**Lateral roots compared with unpeeled crown roots of kava (Piper methysticum) by GC-MS**

Kava roots comprise a thick crown root and thinner lateral roots branching from it, both used to make the sedative kava beverage. Dried lateral roots and whole unpeeled crown roots of the noble cultivar Loa Leka from Fiji were compared. Acetone extracts were silylated and analysed by GC-MS, targeting kavalactones such as kavain and desmethoxyyangonin.

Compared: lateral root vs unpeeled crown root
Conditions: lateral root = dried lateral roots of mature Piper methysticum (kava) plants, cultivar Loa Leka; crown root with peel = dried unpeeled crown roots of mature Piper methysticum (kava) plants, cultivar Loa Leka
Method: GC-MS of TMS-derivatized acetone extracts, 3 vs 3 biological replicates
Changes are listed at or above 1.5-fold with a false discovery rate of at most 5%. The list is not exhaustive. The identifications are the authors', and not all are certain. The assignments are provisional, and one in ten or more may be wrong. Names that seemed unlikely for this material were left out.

Of 20 compounds tested, 7 were higher and none lower in “lateral root” than in “crown root with peel”.

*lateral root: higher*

| Name | Fold |
| --- | --- |
| Palmitic acid | 6.4x |
| Kavain | 4.7x |
| Bornyl cinnamate | 4.6x |
| delta-Cadinol | 3.5x |
| 2',4-Dihydroxy-4',6'-dimethoxychalcone or Pinostrobin | 3.4x |
| Desmethoxyyangonin | 2.7x |
| 5,7-Dimethoxyflavanone | 1.9x |

Lateral roots are richer in the kavalactones kavain and desmethoxyyangonin, in bornyl cinnamate, and in a flavanone and a compound annotated as either a chalcone or a flavanone. The crown root peel and the peeled crown core each lie between the two groups, while the unpeeled crown root sits lowest among root tissues.